# Serum phospholipids in severe versus asymptomatic COVID-19 (negative-mode lipidomics)

Serum lipids from adults with severe COVID-19 were compared with those from infected adults without symptoms. Severe disease meant fast breathing, oxygen saturation of 93% or less, a low PaO2/FiO2 ratio, or rapidly progressing lung lesions. Patients with major comorbidities had been excluded. Lipids were measured by untargeted reversed-phase LC-MS in negative ion mode.

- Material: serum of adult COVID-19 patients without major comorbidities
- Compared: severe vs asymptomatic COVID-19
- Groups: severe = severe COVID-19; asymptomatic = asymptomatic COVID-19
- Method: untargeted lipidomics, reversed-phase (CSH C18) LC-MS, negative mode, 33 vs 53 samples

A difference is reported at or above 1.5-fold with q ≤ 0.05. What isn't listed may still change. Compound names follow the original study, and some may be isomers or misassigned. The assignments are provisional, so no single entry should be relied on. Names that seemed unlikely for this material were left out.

Of 41 compounds tested, none was higher and 1 lower in “severe” than in “asymptomatic”.

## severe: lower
- PE 18:2_18:2  1.6×, 27/33 agree

PE 18:2_18:2 is lower in severe disease.